== 4-Guanidinobutanoic acid ==

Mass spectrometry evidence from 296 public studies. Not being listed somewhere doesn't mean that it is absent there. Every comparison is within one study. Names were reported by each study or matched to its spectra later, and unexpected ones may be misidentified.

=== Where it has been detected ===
- feces (Mus musculus) [39 studies]
- feces (Homo sapiens) [21 studies]
- blood plasma (Homo sapiens) [19 studies]
- liver (Mus musculus) [19 studies]
- blood serum (Mus musculus) [18 studies]
- blood serum (Homo sapiens) [13 studies]
- urine (Homo sapiens) [10 studies]
- blood serum (Rattus norvegicus) [10 studies]
- cecal contents (Mus musculus) [8 studies]
- blood plasma (Mus musculus) [7 studies]
- brain (Mus musculus) [6 studies]
- blood (Homo sapiens) [5 studies]
- hippocampus (Mus musculus) [5 studies]
- colon contents (Mus musculus) [5 studies]
- blood plasma (Rattus norvegicus) [5 studies]
- cecal contents (Gallus gallus) [4 studies]
- colon (Mus musculus) [4 studies]
- intestinal contents (Mus musculus) [3 studies]
- heart (Mus musculus) [3 studies]
- gastrocnemius muscle (Mus musculus) [3 studies]
- liver (Rattus norvegicus) [3 studies]
- blood serum (Sus scrofa) [3 studies]
- head (Drosophila melanogaster) [2 studies]
- blood serum (Gallus gallus) [2 studies]
- saliva (Homo sapiens) [2 studies]
- nasal lavage fluid (Homo sapiens) [2 studies]
- breast milk (Homo sapiens) [2 studies]
- cerebral cortex (Mus musculus) [2 studies]
- lung (Mus musculus) [2 studies]
- kidney (Mus musculus) [2 studies]
- quadriceps muscle (Mus musculus) [2 studies]
- liver (Oncorhynchus mykiss) [2 studies]
- grain (Oryza sativa) [2 studies]
- cecal content (Rattus norvegicus) [2 studies]
- skin (Ahaetulla prasina) [1 study]
- leaf (Amaranthus caudatus) [1 study]
- seed (Amaranthus caudatus) [1 study]
- leaf (Amaranthus cruentus) [1 study]
- seed (Amaranthus cruentus) [1 study]
- leaf (Amaranthus hypochondriacus) [1 study]
- seed (Amaranthus hypochondriacus) [1 study]
- jejunal contents (Anas platyrhynchos) [1 study]
- hindgut (Apis mellifera) [1 study]
- coelomic fluid (Azumapecten farreri) [1 study]
- taproot (Beta vulgaris) [1 study]
- midgut (Bombyx mori) [1 study]
- jejunal contents (Bos taurus) [1 study]
- feces (Bos taurus) [1 study]
- blood serum (Bos taurus) [1 study]
- rectal contents (Bos taurus) [1 study]
- rumen fluid (Bos taurus) [1 study]
- venom (Bothrops moojeni) [1 study]
- venom (Bungarus multicinctus) [1 study]
- blood serum (Canis lupus familiaris) [1 study]
- rectal contents (Capra hircus) [1 study]
- venom (Cerastes cerastes) [1 study]
- antler tip mesenchyme (Cervus nippon) [1 study]
- seed (Chenopodium album) [1 study]
- seed (Chenopodium formosanum) [1 study]
- seed (Chenopodium quinoa) [1 study]
- venom (Crotalus durissus) [1 study]
- venom (Crotalus viridis) [1 study]
- hindgut (Cyprinus carpio) [1 study]
- hindgut (Cyprinus carpio with Aeromonas hydrophila) [1 study]
- intestinal contents (Cyprinus carpio) [1 study]
- mycelium (Cytospora chrysosperma) [1 study]
- venom (Daboia siamensis) [1 study]
- larva (Danio rerio) [1 study]
- whole body (Drosophila melanogaster) [1 study]
- brain (Eleutheronema tetradactylum) [1 study]
- liver (Eleutheronema tetradactylum) [1 study]
- feces (Felis catus) [1 study]
- feces (Gallus gallus) [1 study]
- liver (Gallus gallus) [1 study]
- subcutaneous adipose tissue (Gallus gallus domesticus) [1 study]
- hemolymph (Glossina morsitans morsitans) [1 study]
- HEK293 cells (Homo sapiens) [1 study]
- liver (Homo sapiens) [1 study]
- vagina (Homo sapiens) [1 study]
- colostrum (Homo sapiens) [1 study]
- dried blood spot (Homo sapiens) [1 study]
- HepG2 cells (Homo sapiens) [1 study]
- colon (Homo sapiens) [1 study]
- cerebrospinal fluid (Homo sapiens) [1 study]
- monocytes (Homo sapiens) [1 study]
- pluripotent stem cells (Homo sapiens) [1 study]
- definitive endoderm (Homo sapiens) [1 study]
- bronchial epithelial lining fluid (Homo sapiens) [1 study]
- sputum (Homo sapiens) [1 study]
- Ramos cells (Homo sapiens) [1 study]
- PC-3M cells (Homo sapiens) [1 study]
- red blood cells (Homo sapiens) [1 study]
- skin (Homo sapiens) [1 study]
- patient-derived xenograft tumor (Homo sapiens with Mus musculus) [1 study]
- semen (Homo sapiens) [1 study]
- MCF-7 cells (Homo sapiens) [1 study]
- MDA-MB-231 cells (Homo sapiens) [1 study]
- glioblastoma xenograft (Homo sapiens with Mus musculus) [1 study]
- colorectum (Homo sapiens) [1 study]
- pancreas (Homo sapiens) [1 study]
- Panc 10.05 cells (Homo sapiens) [1 study]
- ISE6 cells (Ixodes scapularis) [1 study]
- ISE6 cells (Ixodes scapularis with Anaplasma phagocytophilum) [1 study]
- ISE6 cells (Ixodes scapularis with Borrelia burgdorferi) [1 study]
- ISE6 cells (Ixodes scapularis with Rickettsia buchneri) [1 study]
- anterior insular cortex (Macaca fascicularis) [1 study]
- parietal cortex (Macaca fascicularis) [1 study]
- primary visual cortex (Macaca fascicularis) [1 study]
- colon (Macaca fascicularis) [1 study]
- seed (Medicago truncatula) [1 study]
- venom (Micrurus spixii) [1 study]
- duodenal contents (Mus musculus) [1 study]
- jejunal contents (Mus musculus) [1 study]
- ileal contents (Mus musculus) [1 study]
- feces (Mus musculus with Romboutsia ilealis) [1 study]
- heart left ventricle (Mus musculus) [1 study]
- feces (Mus musculus with Rhizopus microsporus) [1 study]
- hepatocellular carcinoma (Mus musculus) [1 study]
- jejunum (Mus musculus) [1 study]
- frontal lobe (Mus musculus) [1 study]
- feces (Mus musculus with Limosilactobacillus fermentum) [1 study]
- 4T1 tumor (Mus musculus) [1 study]
- MSIE cells (Mus musculus) [1 study]
- feces (Mus musculus with Saccharomyces boulardii) [1 study]
- colorectal tumor (Mus musculus) [1 study]
- colonic contents (Mus musculus) [1 study]
- gut contents (Mus musculus) [1 study]
- stomach (Mus musculus) [1 study]
- epididymal white adipose tissue (Mus musculus) [1 study]
- skeletal muscle (Mus musculus) [1 study]
- visceral white adipose tissue (Mus musculus) [1 study]
- prostate (Mus musculus) [1 study]
- placenta (Mus musculus) [1 study]
- fetal serum (Mus musculus) [1 study]
- embryonic fibroblasts (Mus musculus) [1 study]
- peritoneal macrophages (Mus musculus) [1 study]
- striatum (Mus musculus) [1 study]
- venom (Naja kaouthia) [1 study]
- venom (Ophiophagus hannah) [1 study]
- seed (Oryza sativa) [1 study]
- feces (Ovis aries) [1 study]
- cultured cells (Proteus mirabilis) [1 study]
- venom (Protobothrops flavoviridis) [1 study]
- esophagus (Rattus norvegicus) [1 study]
- brain (Rattus norvegicus) [1 study]
- colon (Rattus norvegicus) [1 study]
- feces (Rattus norvegicus) [1 study]
- urine (Rattus norvegicus) [1 study]
- cultured cells (Schizosaccharomyces pombe) [1 study]
- intestine (Seriola dumerili) [1 study]
- intestinal contents (Siniperca chuatsi) [1 study]
- blood plasma (Sus scrofa) [1 study]
- feces (Sus scrofa) [1 study]
- cecal content (Sus scrofa) [1 study]
- placenta (Sus scrofa) [1 study]
- heart (Sus scrofa) [1 study]
- grain (Triticum aestivum) [1 study]
- leaf (Vitis vinifera) [1 study]
- supragingival dental plaque (microbial community with Homo sapiens) [1 study]

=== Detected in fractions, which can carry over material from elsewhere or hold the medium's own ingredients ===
- seedling, exudate (Arabidopsis thaliana) [1 study]
- root apoplastic fluid, culture medium (Brassica rapa with Pseudomonas sp.) [1 study]
- duodenum, mucus (Camelus bactrianus) [1 study]
- jejunum, mucus (Camelus bactrianus) [1 study]
- ileum, mucus (Camelus bactrianus) [1 study]
- cultured cells, culture medium (Enterococcus faecalis) [1 study]
- adipocytes, culture medium (Homo sapiens) [1 study]
- red blood cells, erythrocytes (Homo sapiens) [1 study]
- cultured cells, culture medium (Lactobacillus crispatus) [1 study]
- cultured cells, culture medium (Morganella morganii) [1 study]
- MSIE cells, culture medium (Mus musculus) [1 study]
- cultured cells, culture medium (Proteus mirabilis) [1 study]
- cultured cells, culture medium (Providencia stuartii) [1 study]
- biological soil crust, soil water (microbial community) [1 study]

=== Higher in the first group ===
- Pangxiejiao extract 1 g/kg/d vs none, both on high-fat high-fructose diet [blood plasma of male Sprague-Dawley rats]: 9.6x (n=6)
- cholecystectomy vs sham operation, 6 weeks after surgery [serum of C57BL/6 mice]: 2.3x (n=6)
- high-fat diet vs control diet, both wild type [blood serum of 24-week-old FVB mice]: 3.3x (n=6)
- Charles River (hyperparasitemia-susceptible) vs Jackson (resistant) vendor mice [blood serum of 7-week-old female C57BL/6 mice]: 1.5x (n=6)
- DSS-induced colitis vs healthy control [cecal contents of C57 mice]: 8.1x (n=8)
- fisetin vs untreated, both with DSS-induced colitis [colon of C57BL/6 mice]: 6.8x (n=6)
- 15 min nitrogen starvation vs before starvation [wild-type Schizosaccharomyces pombe 972 h- cells grown in EMM2 medium]: 3.7x (n=3)
- 30 min nitrogen starvation vs before starvation [wild-type Schizosaccharomyces pombe 972 h- cells grown in EMM2 medium]: 4.3x (n=3)
- 60 min nitrogen starvation vs before starvation [wild-type Schizosaccharomyces pombe 972 h- cells grown in EMM2 medium]: 8x (n=3)
- non-absorbable antibiotics vs saline, both after total lung irradiation [feces of mice]: 5.3x (n=6)
- 12 months vs 6 months, vaginally delivered non-allergic infants [feces of human infants at risk of allergy]: 5.8x (n=39)
- DSS-induced colitis vs healthy [feces of mice]: 4.3x (n=9)
- antibiotic cocktail (3 days) vs untreated [faeces of 8-week-old male C57BL/6 mice]: 4x (n=38)
- antibiotic treatment vs untreated [feces of female C57BL/6J mice]: 16x (n=8)
- red rice varieties vs brown rice varieties [mature unmilled grains of Asian rice (Oryza sativa) varieties]: 1.6x (n=4)
- Semen Cuscutae flavonoids 120 mg/kg daily vs saline, both under chronic unpredictable mild stress [hippocampus of male C57BL/6J mice]: 1.6x (n=6)
- unilateral ureteral obstruction (14 days) vs sham, proximal tubule Insig1 knockout [left kidneys of male C57BL/6J mice]: 1.8x (n=5)
- 30% inulin fiber diet vs regular diet [liver of young male C57BL/6J mice]: 1.9x (n=5)
- tetracycline vs saline [liver of male ICR mice]: 2.6x (n=7)
- low-dose etomidate vs control [right hepatic lobe of mice]: 2.2x (n=5)
- high-dose etomidate vs control [right hepatic lobe of mice]: 2.5x (n=5)
- 2 mM butyrate (2 days) vs untreated [immortalized mouse small intestinal epithelial (MSIE) cells]: 2.7x (n=4)
- CcPmk1 deletion vs wild type [mycelium of Cytospora chrysosperma strain CFCC 89981 grown 2 days in potato dextrose broth with sterilized poplar branches]: 4.2x (n=5)
- KMT9α siRNA knockdown vs control siRNA (72 h) [human PC-3M prostate cancer cells]: 1.6x (n=6)
- Hi-MYC vs wild type, both on control diet [dorsolateral prostate lobes of 24-week-old FVB mice]: 2.6x (n=6)
- 14 vs 10 days after flowering, cultivar Nipponbare [developing grains of field-grown Oryza sativa]: 1.6x (n=4)
- cultivar Hopi Red Dye vs Golden Giant [mature grains of Amaranthus cruentus]: 2.3x (n=3)
- acute wound edge day 1 vs unwounded skin [skin biopsies from the lower leg of older human adults]: 1.7x (n=13)
- chronic venous ulcer edge vs unwounded skin [skin biopsies from the lower leg of older human adults]: 1.9x (n=9)

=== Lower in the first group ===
- high-fat high-fructose diet vs basal diet (10 weeks) [blood plasma of male Sprague-Dawley rats]: 3.2x (n=6)
- day 21 vs day 10 of experimental autoimmune myocarditis, vehicle-treated [blood plasma of male BALB/c mice with experimental autoimmune myocarditis]: 2.1x (n=6)
- acute GvHD onset vs no GvHD, both after allogeneic stem cell transplant [EDTA blood plasma of adults]: 5.2x (n=12)
- transplant recipients at acute GvHD onset vs healthy sibling donors [EDTA blood plasma of adults]: 5.4x (n=12)
- acute GVHD onset vs no GVHD (day 90), allogeneic stem cell transplant recipients [human EDTA blood plasma from adults in HLA-identical sibling stem cell transplant pairs]: 1.9x (n=26)
- transplant recipients at acute GVHD onset vs healthy sibling donors [human EDTA blood plasma from adults in HLA-identical sibling stem cell transplant pairs]: 2x (n=26)
- high-fat diet vs normal diet, both with LPS [blood serum of LPS-treated mice]: 10x (n=6)
- podophyllotoxin (20 mg/kg/day) vs control [serum of Sprague-Dawley rats]: 3.2x (n=7)
- forced-swimming fatigue vs normal control [serum of Sprague-Dawley rats]: 8.4x (n=3)
- calorie restriction (fasted overnight) vs ad libitum feeding (not fasted) [blood serum of 87-week-old female C57BL/6J mice]: 3.3x (n=8)
- calorie restriction in two meals (fasted overnight) vs ad libitum feeding (not fasted) [blood serum of 87-week-old female C57BL/6J mice]: 2.3x (n=8)
- 8 h time-restricted feeding (fasted overnight) vs ad libitum feeding (not fasted) [blood serum of 87-week-old female C57BL/6J mice]: 1.6x (n=7)
- postnatal day 56 vs postnatal day 21, vehicle-treated [mid-brain segment including basal ganglia of C57BL/6 mice]: 1.9x (n=6)
- left-sided tubular adenocarcinoma vs matched normal colon [left colon tissue from colorectal cancer patients]: 2.4x (n=10)
- right-sided mucinous adenocarcinoma vs normal right colon [right colon tissue from colorectal cancer patients]: 2x (n=10)
- definitive endoderm vs pluripotent stem cells, wild type [definitive endoderm cells differentiated from human pluripotent stem cells vs human pluripotent stem cells]: 4.8x (n=8)
- 30% cellulose fiber diet vs regular diet [liver of young male C57BL/6J mice]: 1.6x (n=5)
- high-fat diet vs control diet [liver of mice]: 6.8x (n=3)
- LPS-induced acute lung injury vs PBS [lung tissue of mice]: 3.1x (n=10)
- 42 vs 28 days after flowering, cultivar Nongken 58 [developing grains of field-grown Oryza sativa]: 1.8x (n=4)

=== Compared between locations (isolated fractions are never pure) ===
- colonic vs duodenal contents, control mice [Mus musculus]: 3.3x lower (n=6)